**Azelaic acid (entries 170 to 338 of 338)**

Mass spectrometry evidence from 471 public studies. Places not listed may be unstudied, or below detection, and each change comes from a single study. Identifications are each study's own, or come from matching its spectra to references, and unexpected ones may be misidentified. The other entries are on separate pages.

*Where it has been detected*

• epididymal white adipose tissue (Mus musculus)  1 study
• skeletal muscle (Mus musculus)  1 study
• visceral white adipose tissue (Mus musculus)  1 study
• embryonic stem cells (Mus musculus)  1 study
• fetal serum (Mus musculus)  1 study
• cerebral cortex (Mus musculus)  1 study
• striatum (Mus musculus)  1 study
• articular cartilage (Mus musculus)  1 study
• leaf (Nicotiana benthamiana)  1 study
• leaf (Nicotiana tabacum with Bacillus velezensis)  1 study
• leaf (Nicotiana tabacum)  1 study
• root (Nicotiana tabacum)  1 study
• seed (Oryza sativa)  1 study
• leaf sheath (Oryza sativa)  1 study
• leaf (Osmanthus fragrans)  1 study
• blood plasma (Ovis aries)  1 study
• rumen fluid (Ovis aries)  1 study
• colonic contents (Ovis aries)  1 study
• feces (Ovis aries)  1 study
• rumen contents (Ovis aries)  1 study
• milk (Ovis aries)  1 study
• feces (Panthera tigris altaica)  1 study
• rhizome (Paris fargesii)  1 study
• rhizome (Paris forrestii)  1 study
• rhizome (Paris polyphylla)  1 study
• rhizome (Paris polyphylla var. yunnanensis)  1 study
• root (Peucedanum praeruptorum)  1 study
• stem (Peucedanum praeruptorum)  1 study
• leaf (Peucedanum praeruptorum)  1 study
• flower (Peucedanum praeruptorum)  1 study
• fruit (Peucedanum praeruptorum)  1 study
• leaf (Populus deltoides)  1 study
• phloem (Populus deltoides)  1 study
• xylem fibers (Populus tremula)  1 study
• xylem ray cells (Populus tremula)  1 study
• intestinal contents (Rattus norvegicus)  1 study
• urine (Rattus norvegicus)  1 study
• callus (Rhododendron bailiense)  1 study
• bark (Salix integra)  1 study
• bark (Salix miyabeana)  1 study
• flower (Salix songarica)  1 study
• leaf (Salix songarica)  1 study
• bark (Salix × jiangsuensis)  1 study
• shoot (Secale cereale)  1 study
• intestinal contents (Siniperca chuatsi)  1 study
• fruit (Solanum lycopersicum)  1 study
• leaf (Solanum tuberosum)  1 study
• shoot (Solanum tuberosum)  1 study
• seed (Sorghum bicolor)  1 study
• cultured cells (Staphylococcus aureus)  1 study
• cervix (Sus scrofa)  1 study
• colon contents (Sus scrofa)  1 study
• jejunum (Sus scrofa)  1 study
• sausage (Sus scrofa)  1 study
• heart (Sus scrofa)  1 study
• milk (Sus scrofa)  1 study
• ileum (Sus scrofa)  1 study
• feces (Trachemys scripta elegans)  1 study
• ear (Triticum aestivum)  1 study
• anther (Triticum aestivum with Fusarium graminearum)  1 study
• grain (Triticum aestivum)  1 study
• flower (Vitex negundo)  1 study
• stem (Vitex negundo)  1 study
• leaf (Vitex negundo)  1 study
• cane (Vitis vinifera)  1 study
• leaf (Vitis vinifera)  1 study
• leaf (Zea mays)  1 study
• rhizosphere soil (microbial community)  1 study
• grassland soil (microbial community)  1 study
• pasture forage (microbial community)  1 study
• compost (microbial community)  1 study
• cultured cells (microbial community)  1 study
• facial skin (microbial community with Mus musculus)  1 study
• rhizosphere soil (microbial community with Saposhnikovia divaricata)  1 study
• rhizosphere soil (microbial community with Solanum lycopersicum)  1 study
• rhizosphere soil (microbial community with Solanum lycopersicum with Ralstonia solanacearum)  1 study
• rhizosphere soil (microbial community with Zea mays)  1 study
• rhizosphere soil (microbial community with Carthamus tinctorius)  1 study
• rhizosphere (microbial community with Nicotiana tabacum)  1 study
• fermented soybean (microbial community with Glycine max)  1 study
• fermented vegetable (microbial community with Brassica napus with Allium chrysanthum)  1 study
• supragingival dental plaque (microbial community with Homo sapiens)  1 study
• rhizosphere soil (microbial community with Glycine max)  1 study
• sediment porewater (microbial community)  1 study

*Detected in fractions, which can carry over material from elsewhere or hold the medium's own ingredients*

• root exudate, root exudates (Zostera marina)  2 studies
• root, root exudates (Achillea millefolium)  1 study
• leaf surface, surface wash (Arabidopsis thaliana)  1 study
• root exudates (Brassica rapa)  1 study
• duodenum, mucus (Camelus bactrianus)  1 study
• jejunum, mucus (Camelus bactrianus)  1 study
• ileum, mucus (Camelus bactrianus)  1 study
• flower, culture medium (Dendrobium officinale)  1 study
• leaf, nanovesicles (Eruca vesicaria subsp. sativa)  1 study
• root, root exudate (Gardenia jasminoides)  1 study
• cultured cells, culture medium (Gardnerella vaginalis)  1 study
• root exudate (Haloxylon ammodendron)  1 study
• fruit, extracellular vesicles (Hippophae rhamnoides)  1 study
• urine, extracellular vesicles (Homo sapiens)  1 study
• Ect1/E6E7 cells, culture medium (Homo sapiens)  1 study
• Ect1/E6E7 cells, culture medium (Homo sapiens with Lactobacillus crispatus)  1 study
• VK2/E6E7 cells, culture medium (Homo sapiens)  1 study
• gastric cancer organoids, culture medium (Homo sapiens)  1 study
• HepaRG cells, culture medium (Homo sapiens)  1 study
• hepatocytes, culture medium (Homo sapiens)  1 study
• cultured cells, culture medium (Lactobacillus crispatus)  1 study
• root exudate, culture medium (Medicago sativa)  1 study
• root, root exudates (Musa acuminata)  1 study
• root exudate (Oryza sativa)  1 study
• root, root exudate (Prunus persica)  1 study
• root exudate, root exudates (Zostera marina with Sulfitobacter alexandrii)  1 study
• industrial wastewater, cell-free filtrate (microbial community)  1 study

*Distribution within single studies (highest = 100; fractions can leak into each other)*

• Camelus bactrianus: duodenum mucus 100, jejunum mucus 44, ileum mucus 43

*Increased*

• stroke ipsilateral vs sham, 4 weeks, in brain tissue (cortex, hippocampus and thalamus) of male C57BL/6J mice: 1.7-fold (n=6)
• gliadin gavage vs vehicle, both with DSS colitis, in cecal contents of male mice with DSS-induced colitis: 6.3-fold (n=6)
• second vs first sampling time point (about 3 weeks later), in flash-frozen stool of human infants admitted to neonatal intensive care: 2.2-fold (n=16)
• fermentation day 5 vs day 0, in Huang Suan fermented vegetable made from young rapeseed pods and Allium chrysanthum: 1.8-fold (n=3)
• fermentation day 10 vs day 0, in Huang Suan fermented vegetable made from young rapeseed pods and Allium chrysanthum: 1.6-fold (n=3)
• fermentation day 15 vs day 0, in Huang Suan fermented vegetable made from young rapeseed pods and Allium chrysanthum: 1.6-fold (n=3)
• fermentation day 20 vs day 0, in Huang Suan fermented vegetable made from young rapeseed pods and Allium chrysanthum: 1.6-fold (n=3)
• black rice varieties vs brown rice varieties, in mature unmilled grains of Asian rice (Oryza sativa) varieties: 3.5-fold (n=4)
• black rice varieties vs red rice varieties, in mature unmilled grains of Asian rice (Oryza sativa) varieties: 3.7-fold (n=24)
• grown at Gatersleben vs grown at Hohenheim (same 40 varieties), in flour milled from grain of 40 old and modern Triticum aestivum winter wheat varieties: 2.3-fold (n=40)
• ETEC challenge vs unchallenged control, in jejunum of yak calves: 1.6-fold (n=8)
• esca scorched leaves vs healthy vines, in leaves of field-grown Vitis vinifera 'Malvasia Fina' vines: 3.4-fold (n=6)
• esca scorched vs chlorotic leaves, in leaves of field-grown Vitis vinifera 'Malvasia Fina' vines: 3.4-fold (n=6)
• freezing at -4 °C vs 8 °C, Zhejiang cultivar, in leaves of Kandelia obovata seedlings: 2.7-fold (n=6)
• recovery at 4 °C vs freezing at -4 °C, Zhejiang cultivar, in leaves of Kandelia obovata seedlings: 4.1-fold (n=6)
• OsPep3 (10 µM, 24 h) vs mock, in wild type, in leaf sheaths of 1-month-old Oryza sativa japonica cv. Zhonghua 11 plants: 2.3-fold (n=5)
• October (5 °C soil, cold acclimation) vs September (20 °C soil), cv. Zhaodong, in roots of field-grown Medicago sativa (alfalfa) on saline-alkali soil: 1.9-fold (n=4)
• cv. Zhaodong vs cv. Blue Moon, October (5 °C soil), in roots of field-grown Medicago sativa (alfalfa) on saline-alkali soil: 1.8-fold (n=4)
• salt stress vs untreated, in roots of soybean (Glycine max) plants: 1.8-fold (n=4)
• hydrogen-rich water vs water, both with 200 mM NaCl (1 day), in roots of Cucurbita pepo cv. Xinhu 105 seedlings: 1.6-fold (n=3)
• 7 d drought vs well watered, cultivar Ganon 3, in roots of alfalfa (Medicago sativa) seedlings: 1.9-fold (n=6)
• PpPEPC1b overexpression vs wild type, both under low phosphate, in root exudates of hydroponically grown Oryza sativa Zhonghua 11 plants: 2-fold (n=3)
• high-oil cultivar Liaodou 90 vs high-protein cultivar Liaodou 84, in developing seeds (R6 stage) of field-grown Glycine max: 2.2-fold (n=6)

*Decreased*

• carbapenem-susceptible K. pneumoniae sepsis vs culture-negative sepsis, in serum of adult sepsis patients: 4.1-fold (n=15)
• carbapenem-resistant K. pneumoniae sepsis vs culture-negative sepsis, in serum of adult sepsis patients: 2.3-fold (n=15)
• intratracheal LPS (8 h) vs saline, in serum of male C57BL/6 mice: 2.3-fold (n=5)
• critical vs asymptomatic COVID-19, in serum of adult COVID-19 patients without major comorbidities: 4.7-fold (n=5)
• fatal vs asymptomatic COVID-19, in serum of adult COVID-19 patients without major comorbidities: 3.2-fold (n=16)
• high-fat diet vs normal chow, both under normal light/dark cycle, in cecal contents of male C57BL/6J mice: 3.5-fold (n=6)
• high-fat diet vs control diet, in feces of mice: 8.4-fold (n=3)
• alimentary small cell lymphoma vs healthy, in feces of pet cats: 3.1-fold (n=11)
• infants vs their mothers, in human feces: 7-fold (n=65)
• pulmonary tuberculosis with type 2 diabetes vs healthy, in feces of adults: 2.9-fold (n=13)
• subarachnoid hemorrhage vs sham (24 h), in colon feces of adult male C57BL/6J mice: 1.9-fold (n=7)
• antibiotic treatment vs untreated, in feces of female C57BL/6J mice: 6.2-fold (n=8)
• day 5 pre-fermentation vs day 0 steamed beans, in black soybeans during Sojae Semen Praeparatum fermentation: 10-fold (n=3)
• day 20 post-fermentation vs day 0 steamed beans, in black soybeans during Sojae Semen Praeparatum fermentation: 3.5-fold (n=3)
• hd4 mutant vs wild type, in dehusked grain of Hassawi red rice (Oryza sativa): 2.1-fold (n=3)
• after vs before solid-state fermentation with Aspergillus cristatus, in Epimedium brevicornu leaf material for solid-state fermentation: 3.4-fold (n=3)
• fruiting vs vegetative stage (leaf), in leaves of Peucedanum praeruptorum plants: 4.1-fold (n=3)
• apple orchard intercropping at Lijiang vs soybean–safflower rotation at Chenghai, in rhizosphere soil of flowering safflower (Carthamus tinctorius) in field plots in Yunnan: 1.6-fold (n=6)
• 200 mM NaCl vs water (1 day), in roots of Cucurbita pepo cv. Xinhu 105 seedlings: 2-fold (n=3)
• 1 d rewatering after drought vs drought, cultivar Ganon 3, in roots of alfalfa (Medicago sativa) seedlings: 2.3-fold (n=6)
• drought-resistant WL168 vs drought-sensitive Ganon 3, both after 7 d drought, in roots of alfalfa (Medicago sativa) seedlings: 1.7-fold (n=6)
• storage at 20 °C for 12 days vs day 0, in preservative-free low-temperature pork sausage in natural porcine casing: 2.2-fold (n=6)
• cultivar Hopi Red Dye vs Golden Giant, in mature grains of Amaranthus cruentus: 1.5-fold (n=3)
• high-fat diet vs standard diet, NQO1 transgenic, in skeletal muscle of adult male C57BL/6J mice: 1.8-fold (n=5)
• fruiting vs vegetative stage (stem), in stems of Peucedanum praeruptorum plants: 16-fold (n=3)

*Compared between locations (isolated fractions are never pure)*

• colonic vs duodenal contents, control mice, in Mus musculus: 3.8-fold higher (n=6)
• flower vs leaf, in Vitex negundo: 1.6-fold higher (n=3)
• flower vs leaf, both from Shihezi, in Salix songarica: 1.8-fold higher (n=3)
• aeration tank vs raw water, in 0.2 µm filtrate of industrial saponification wastewater from a wastewater treatment plant: 1.8-fold lower (n=4)
• final sedimentation tank vs contact oxidation reactor, in 0.2 µm filtrate of industrial saponification wastewater from a wastewater treatment plant: 3.7-fold lower (n=4)
• final sedimentation tank vs raw water, in 0.2 µm filtrate of industrial saponification wastewater from a wastewater treatment plant: 11-fold lower (n=4)
• root vs leaf, vegetative stage, in Peucedanum praeruptorum: 4.2-fold higher (n=3)
• stem vs leaf, in Vitex negundo: 2.1-fold higher (n=3)
• stem vs leaf, vegetative stage, in Peucedanum praeruptorum: 10-fold higher (n=3)